## Cer 18:1;O2/32:0;O(FA 18:2)

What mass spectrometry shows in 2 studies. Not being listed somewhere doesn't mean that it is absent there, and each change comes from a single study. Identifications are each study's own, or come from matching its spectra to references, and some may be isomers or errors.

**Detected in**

- epidermis (Mus musculus) — 1 study
- skin (Mus musculus) — 1 study

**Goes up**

- Fatp4 knockout with Fatp1 transgene vs Fatp4 knockout [ceramide fraction of free lipids from epidermis of newborn mice]: 11-fold (n=4)

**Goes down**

- Fatp4 knockout vs heterozygous control [ceramide fraction of free lipids from epidermis of newborn mice]: 11-fold (n=4)